Title: N4-Acetylcytidine

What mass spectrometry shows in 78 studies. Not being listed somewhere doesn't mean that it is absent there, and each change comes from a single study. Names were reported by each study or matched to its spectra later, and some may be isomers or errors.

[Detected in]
blood plasma (Homo sapiens); 21 studies
blood serum (Homo sapiens); 17 studies
urine (Homo sapiens); 12 studies
blood serum (Mus musculus); 7 studies
liver (Mus musculus); 3 studies
blood plasma (Bos taurus); 2 studies
placenta (Mus musculus); 2 studies
brain (Mus musculus); 2 studies
blood serum (Bos taurus); 1 study
blood serum (Capra hircus); 1 study
ovary (Capra hircus); 1 study
uterus (Capra hircus); 1 study
colostrum (Homo sapiens); 1 study
platelets (Homo sapiens); 1 study
patient-derived xenograft tumor (Homo sapiens with Mus musculus); 1 study
blood plasma (Homo sapiens with Trypanosoma brucei); 1 study
glioblastoma xenograft (Homo sapiens with Mus musculus); 1 study
heart (Mus musculus); 1 study
stomach (Mus musculus); 1 study
blood plasma (Mus musculus); 1 study
fetal serum (Mus musculus); 1 study
peritoneal macrophages (Mus musculus); 1 study
striatum (Mus musculus); 1 study
longissimus dorsi muscle (Oryctolagus cuniculus); 1 study
blood plasma (Ovis aries); 1 study
urine (Rattus norvegicus); 1 study
blood serum (Sus scrofa); 1 study
cervix (Sus scrofa); 1 study
feces (Taeniopygia guttata); 1 study

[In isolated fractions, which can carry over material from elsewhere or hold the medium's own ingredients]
urine, extracellular vesicles (Homo sapiens); 1 study
gastric cancer organoids, culture medium (Homo sapiens); 1 study

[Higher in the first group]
transplant recipients without GVHD (day 90) vs healthy sibling donors, in human EDTA blood plasma from adults in HLA-identical sibling stem cell transplant pairs: 1.7× (n=30)
transplant recipients at acute GVHD onset vs healthy sibling donors, in human EDTA blood plasma from adults in HLA-identical sibling stem cell transplant pairs: 1.8× (n=26)
carbapenem-susceptible K. pneumoniae sepsis vs culture-negative sepsis, in serum of adult sepsis patients: 2× (n=15)
carbapenem-resistant K. pneumoniae sepsis vs culture-negative sepsis, in serum of adult sepsis patients: 1.6× (n=15)